**Polar metabolites and lipids identified in mouse cerebral cortex by HILIC mass spectrometry**

Mouse cerebral cortex was collected during development and from mice lacking the amino acid transporter Slc7a5 in neurons, alongside normal littermates. Slc7a5 (LAT1) imports large neutral amino acids such as leucine, isoleucine, phenylalanine and tryptophan, and its loss in humans is linked to autism. Extracts were separated by hydrophilic interaction chromatography and measured with switching ionization polarity, so this page lists compounds that were identified without their amounts.

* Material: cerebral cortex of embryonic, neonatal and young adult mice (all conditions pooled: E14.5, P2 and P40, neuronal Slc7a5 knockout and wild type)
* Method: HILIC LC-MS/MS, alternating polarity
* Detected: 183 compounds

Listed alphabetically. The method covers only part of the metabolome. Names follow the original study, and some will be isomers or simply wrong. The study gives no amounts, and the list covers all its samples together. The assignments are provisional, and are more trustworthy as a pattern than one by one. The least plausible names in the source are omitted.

* 1-Methyladenosine
* 1-Methylhistidine
* 2-Aminoadipic acid
* 2-Hydroxyglutaric acid
* 2-Oxoglutaric acid
* 3-Hydroxybutyric acid
* 3-Hydroxyisovalerylcarnitine
* 3-Phosphoglyceric acid
* 5'-Methylthioadenosine
* 6-Phosphogluconic acid
* Acetylcholine
* Adenosine
* Adenylosuccinic acid
* ADMA
* ADP
* ADP-ribose
* Adrenic acid
* Alanine
* AMP
* Anserine
* Arachidonic acid
* Arginine
* Argininosuccinic acid
* Ascorbic acid
* Asparagine
* Aspartic acid
* ATP
* Betaine
* CAR 12:0
* CAR 14:0
* CAR 14:1
* CAR 16:0
* CAR 2:0
* CAR 3:0
* CAR 4:0;OH
* CAR 5:0
* CAR 6:0
* Carnitine
* Carnosine
* CDP
* CDP-choline
* CDP-ethanolamine
* Choline
* cis-Aconitic acid
* Citric acid
* Citrulline
* CMP
* CMP-N-acetylneuraminic acid
* Coenzyme A
* Creatine
* Creatinine
* CTP
* Cystathionine
* Cysteine-glutathione disulfide
* Cytidine
* Deoxycytidine
* Dihomo-gamma-linolenic acid
* Dihydroxyacetone phosphate
* Dimethylglycine
* Docosahexaenoic acid
* Docosapentaenoic acid
* dTMP
* FA 20:1
* FA 20:2
* FA 22:4
* FAD
* Fructose 1,6-bisphosphate
* GABA
* GDP
* GDP-fucose
* GDP-mannose
* Glucose 1-phosphate
* Glucose 6-phosphate
* Glutamic acid
* Glutamine
* Glutarylcarnitine
* Glutathione
* Glutathione disulfide
* Glyceraldehyde 3-phosphate
* Glycerol
* Glycerophosphocholine
* Glycerophosphoethanolamine
* Glycerophosphoinositol
* GMP
* GTP
* Guanidoacetic acid
* Guanine
* Guanosine
* Heptadecanoic acid
* Hexose
* Hydroxyproline
* Hypotaurine
* Hypoxanthine
* IMP
* Inosine
* Isoleucine
* Ketoleucine
* Kynurenine
* Lactic acid
* Leu-Lys
* Leucine
* Linoleic acid
* LPC
* LPC 16:0
* LPC 18:1
* LPC 20:4
* LPC 22:6
* LPE 16:0
* LPE 18:0
* LPE 18:1
* LPE 20:4
* LPE 22:6
* LPI
* Lys-Val
* Lysine
* Malic acid
* Methionine
* Methionine sulfoxide
* Myristic acid
* N-Acetylarginine
* N-Acetylaspartic acid
* N-Acetylaspartylglutamic acid
* N-Acetylglutamic acid
* N-Acetylmethionine
* N-Acetylneuraminic acid
* N6,N6,N6-Trimethyllysine
* NAD+
* NADH
* NADP+
* NADPH
* Nicotinamide
* Oleic acid
* Ophthalmic acid
* Ornithine
* Orotic acid
* Palmitic acid
* Pantothenic acid
* PC 14:0_18:1
* PC 16:0_18:1
* PC 16:0_20:4
* PC 16:0_22:5
* PC 16:0_22:6
* PC O-16:0_20:4
* Phenylalanine
* Phosphatidylserine
* Phosphocreatine
* Phosphoenolpyruvic acid
* Phosphoethanolamine
* PI 18:1_20:4
* Pipecolic acid
* Proline
* PS 18:1_20:4
* Pseudouridine
* Pyroglutamic acid
* Pyruvic acid
* Riboflavin
* Ribulose 5-phosphate
* S-Adenosylhomocysteine
* S-Adenosylmethionine
* Saccharopine
* Sedoheptulose 7-phosphate
* Serine
* SM 18:1;O2/18:1
* SM 34:1;O2
* Stearic acid
* Taurine
* Thiamine
* Threonine
* Thymidine
* Tocopherol
* Tryptophan
* Tyrosine
* UDP
* UDP-glucose
* UDP-glucuronic acid
* UDP-N-acetylglucosamine
* UMP
* Uracil
* Uric acid
* Uridine
* Val-Pro
* Val-Val
* Xanthine

The list covers central energy metabolism: glycolytic and pentose phosphate intermediates, TCA cycle acids, nucleotides and the redox cofactors NAD+, NADH, NADP+ and NADPH. Brain-typical compounds are present, including N-acetylaspartic acid, N-acetylaspartylglutamic acid, GABA, acetylcholine and phosphocreatine. Large neutral amino acids carried by Slc7a5 were detected, including leucine, isoleucine, phenylalanine, tyrosine, tryptophan and methionine.